## GMP (entries 1 to 237 of 475)

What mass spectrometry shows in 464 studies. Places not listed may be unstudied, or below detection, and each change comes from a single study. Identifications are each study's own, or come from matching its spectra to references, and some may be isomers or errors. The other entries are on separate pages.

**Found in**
liver (Mus musculus)  32 studies
heart (Mus musculus)  10 studies
feces (Mus musculus)  10 studies
brain (Mus musculus)  10 studies
cultured cells (Staphylococcus aureus)  7 studies
blood (Homo sapiens)  6 studies
rumen fluid (Bos taurus)  5 studies
blood serum (Mus musculus)  5 studies
head (Drosophila melanogaster)  4 studies
cultured cells (Escherichia coli)  4 studies
feces (Homo sapiens)  4 studies
blood plasma (Homo sapiens)  4 studies
blood plasma (Mus musculus)  4 studies
cecal contents (Mus musculus)  4 studies
hippocampus (Mus musculus)  4 studies
longissimus dorsi muscle (Ovis aries)  4 studies
liver (Rattus norvegicus)  4 studies
cultured cells (Salmonella enterica)  4 studies
cecal contents (Gallus gallus)  3 studies
colon (Homo sapiens)  3 studies
MDA-MB-231 cells (Homo sapiens)  3 studies
A549 cells (Homo sapiens)  3 studies
AGS cells (Homo sapiens)  3 studies
saliva (Homo sapiens)  3 studies
red blood cells (Homo sapiens)  3 studies
cerebral cortex (Mus musculus)  3 studies
bone marrow-derived dendritic cells (Mus musculus)  3 studies
placenta (Mus musculus)  3 studies
RAW264.7 cells (Mus musculus)  3 studies
colon (Mus musculus)  3 studies
bone marrow-derived macrophages (Mus musculus)  3 studies
cultured cells (Saccharomyces cerevisiae)  3 studies
cultured cells (Schizosaccharomyces pombe)  3 studies
rectal contents (Bos taurus)  2 studies
cultured cells (Candida albicans)  2 studies
intestinal contents (Cyprinus carpio)  2 studies
liver (Eleutheronema tetradactylum)  2 studies
hepatopancreas (Eriocheir sinensis)  2 studies
root (Glycine max)  2 studies
HEK293 cells (Homo sapiens)  2 studies
HepG2 cells (Homo sapiens)  2 studies
breast milk (Homo sapiens)  2 studies
THP-1 cells (Homo sapiens)  2 studies
cultured cells (Klebsiella pneumoniae)  2 studies
cultured cells (Komagataella phaffii)  2 studies
intestinal contents (Larimichthys crocea)  2 studies
lung (Mus musculus)  2 studies
testis (Mus musculus)  2 studies
stomach (Mus musculus)  2 studies
tumor-associated macrophages (Mus musculus)  2 studies
kidney (Mus musculus)  2 studies
skeletal muscle (Mus musculus)  2 studies
gastrocnemius muscle (Mus musculus)  2 studies
liver tumor (Mus musculus)  2 studies
quadriceps muscle (Mus musculus)  2 studies
cultured cells (Mycobacterium tuberculosis)  2 studies
leaf (Nicotiana tabacum)  2 studies
liver (Oncorhynchus mykiss)  2 studies
esophagus (Rattus norvegicus)  2 studies
leaf (Solanum tuberosum)  2 studies
heart (Sus scrofa)  2 studies
immature Sertoli cells (Sus scrofa)  2 studies
biceps femoris muscle (Sus scrofa)  2 studies
bloodstream form (Trypanosoma brucei)  2 studies
mycelium (Verticillium dahliae)  2 studies
cultured cells (Acidithiobacillus ferrooxidans)  1 study
salivary gland (Aedes aegypti)  1 study
cultured cells (Aeromonas veronii)  1 study
cultured cells (Alexandrium pacificum)  1 study
jejunal contents (Anas platyrhynchos)  1 study
skin (Anas platyrhynchos)  1 study
embryo (Anopheles gambiae)  1 study
hindgut (Apis mellifera)  1 study
abdomen (Apis mellifera)  1 study
liver (Aquarana catesbeiana)  1 study
root (Arabidopsis thaliana)  1 study
whole plant (Arabidopsis thaliana)  1 study
leaf (Arabidopsis thaliana)  1 study
leaf (Arabidopsis thaliana with Pseudomonas syringae)  1 study
mycelium (Aspergillus fumigatus)  1 study
polyp (Aurelia coerulea)  1 study
polyp (Aurelia coerulea with Bacillus paramycoides)  1 study
cultured cells (Auxenochlorella pyrenoidosa)  1 study
leaf (Avena sativa)  1 study
coelomic fluid (Azumapecten farreri)  1 study
cultured cells (Bacillus siamensis)  1 study
taproot (Beta vulgaris)  1 study
brain (Bombus terrestris)  1 study
whole organism (Bombyx mori)  1 study
whole larva (Bombyx mori)  1 study
lung (Bos grunniens)  1 study
liver (Bos grunniens)  1 study
rumen fluid (Bos grunniens)  1 study
milk (Bos grunniens)  1 study
jejunum (Bos grunniens)  1 study
jejunum (Bos grunniens with Escherichia coli)  1 study
jejunum (Bos grunniens with Escherichia coli with Pediococcus pentosaceus)  1 study
liver (Bos taurus)  1 study
rumen epithelium (Bos taurus)  1 study
feces (Bos taurus)  1 study
MDBK cells (Bos taurus)  1 study
colostrum (Bos taurus)  1 study
milk (Bos taurus)  1 study
milk (Bubalus bubalis)  1 study
L4/young adult (Caenorhabditis elegans)  1 study
milk (Camelus bactrianus)  1 study
cultured cells (Candida glabrata)  1 study
ovary (Canis lupus familiaris)  1 study
skeletal muscle (Capra hircus)  1 study
liver (Capra hircus)  1 study
rectal contents (Capra hircus)  1 study
rumen fluid (Capra hircus)  1 study
milk (Capra hircus)  1 study
ovary (Capra hircus)  1 study
uterus (Capra hircus)  1 study
pericarp (Capsicum annuum)  1 study
seed (Capsicum annuum)  1 study
placenta (Capsicum annuum)  1 study
calyx (Capsicum annuum)  1 study
fruit stalk (Capsicum annuum)  1 study
cultured cells (Chlamydomonas reinhardtii)  1 study
cultured cells (Chlorella sp.)  1 study
cultured cells (Chromochloris zofingiensis)  1 study
pistil (Clematis)  1 study
cultured cells (Comamonas testosteroni)  1 study
visceral mass (Corbicula fluminea)  1 study
sperm (Crassostrea gigas)  1 study
oocytes (Crassostrea gigas)  1 study
CHO cells (Cricetulus griseus)  1 study
hindgut (Cyprinus carpio)  1 study
hindgut (Cyprinus carpio with Aeromonas hydrophila)  1 study
mycelium (Cytospora chrysosperma)  1 study
xylem (Dalbergia odorifera)  1 study
embryo (Danio rerio)  1 study
mycelium (Diaporthe nobilis with Bacillus velezensis)  1 study
carcass (Drosophila melanogaster)  1 study
whole body (Drosophila melanogaster)  1 study
hemolymph (Drosophila melanogaster)  1 study
muscle (Drosophila melanogaster)  1 study
gut (Eisenia fetida)  1 study
brain (Eleutheronema tetradactylum)  1 study
intestine (Eleutheronema tetradactylum)  1 study
biofilm (Enterococcus faecalis)  1 study
epidermis (Epinephelus fuscoguttatus x Epinephelus lanceolatus)  1 study
milk (Equus asinus)  1 study
milk (Equus caballus)  1 study
honey (Eriobotrya japonica)  1 study
cultured cells (Euglena gracilis)  1 study
cultured cells (Fistulifera pelliculosa)  1 study
mycelium (Fusarium oxysporum)  1 study
lung (Gallus gallus)  1 study
lung (Gallus gallus with Avian orthoavulavirus 1)  1 study
breast muscle (Gallus gallus)  1 study
cecum (Gallus gallus)  1 study
jejunal contents (Gallus gallus)  1 study
liver (Gallus gallus)  1 study
subcutaneous adipose tissue (Gallus gallus domesticus)  1 study
tuber (Gastrodia elata with Heyndrickxia coagulans)  1 study
mycelium (Glomerella cingulata)  1 study
seed (Glycine max)  1 study
stem (Glycine max)  1 study
cultured cells (Hannaella zeae)  1 study
cultured cells (Helicobacter pylori)  1 study
erythroblasts (Homo sapiens)  1 study
SiHa cells (Homo sapiens)  1 study
liver (Homo sapiens)  1 study
HONE-1 cells (Homo sapiens)  1 study
HL-60 cells (Homo sapiens)  1 study
T47D cells (Homo sapiens)  1 study
MT-4 cells (Homo sapiens)  1 study
myometrium (Homo sapiens)  1 study
colorectal tumor (Homo sapiens)  1 study
carotid atherosclerotic plaque (Homo sapiens)  1 study
NCI-H28 cells (Homo sapiens)  1 study
vaginal secretion (Homo sapiens)  1 study
vagina (Homo sapiens)  1 study
brain organoids (Homo sapiens)  1 study
HCT116 cells (Homo sapiens)  1 study
Huh7 cells (Homo sapiens)  1 study
H1792 cells (Homo sapiens)  1 study
colostrum (Homo sapiens)  1 study
HK-2 cells (Homo sapiens)  1 study
U2OS cells (Homo sapiens)  1 study
diabetic foot ulcer (Homo sapiens with Staphylococcus aureus)  1 study
THLE-2 cells (Homo sapiens)  1 study
RPTEC/TERT1 cells (Homo sapiens)  1 study
left atrial appendage (Homo sapiens)  1 study
SK-OV-3 cells (Homo sapiens)  1 study
monocytes (Homo sapiens)  1 study
CD14+ monocytes (Homo sapiens)  1 study
thrombus (Homo sapiens)  1 study
skin fibroblasts (Homo sapiens)  1 study
platelets (Homo sapiens)  1 study
A549 cells (Homo sapiens with Alphainfluenzavirus influenzae)  1 study
pluripotent stem cells (Homo sapiens)  1 study
definitive endoderm (Homo sapiens)  1 study
biliary organoids (Homo sapiens)  1 study
Hep3B cells (Homo sapiens)  1 study
podocytes (Homo sapiens)  1 study
gastric cancer cell lines (Homo sapiens)  1 study
AGS cells (Homo sapiens with Helicobacter pylori)  1 study
AGS cells (Homo sapiens with Helicobacter pylori with Latilactobacillus sakei)  1 study
iPSC-derived neurons (Homo sapiens)  1 study
H1975 cells (Homo sapiens)  1 study
bronchial epithelial lining fluid (Homo sapiens)  1 study
Ramos cells (Homo sapiens)  1 study
ARPE-19 cells (Homo sapiens)  1 study
B cells (Homo sapiens)  1 study
B cells (Homo sapiens with Human gammaherpesvirus 4)  1 study
PC-3M cells (Homo sapiens)  1 study
ciPTEC cells (Homo sapiens)  1 study
Calu-3 cells (Homo sapiens)  1 study
skin (Homo sapiens)  1 study
patient-derived xenograft tumor (Homo sapiens with Mus musculus)  1 study
breast tumor (Homo sapiens)  1 study
leukocytes (Homo sapiens)  1 study
embryonic stem cells (Homo sapiens)  1 study
U-87 MG cells (Homo sapiens)  1 study
U-373MG cells (Homo sapiens)  1 study
uterine fluid (Homo sapiens)  1 study
SCC13 cells (Homo sapiens)  1 study
MCF-7 cells (Homo sapiens)  1 study
ciPTEC-14.4 cells (Homo sapiens)  1 study
NCI-H295R cells (Homo sapiens)  1 study
activated T cells (Homo sapiens)  1 study
milk (Homo sapiens)  1 study
small cell lung cancer cells (Homo sapiens)  1 study
Lu-139 xenograft tumor (Homo sapiens with Mus musculus)  1 study
xenograft tumor (Homo sapiens with Mus musculus)  1 study
glioblastoma xenograft (Homo sapiens with Mus musculus)  1 study
nasal mucus (Homo sapiens)  1 study
H9 embryonic stem cells (Homo sapiens)  1 study
regulatory T cells (Homo sapiens)  1 study
ascending aorta (Homo sapiens)  1 study
colorectum (Homo sapiens)  1 study
786-O cells (Homo sapiens)  1 study
pancreas (Homo sapiens)  1 study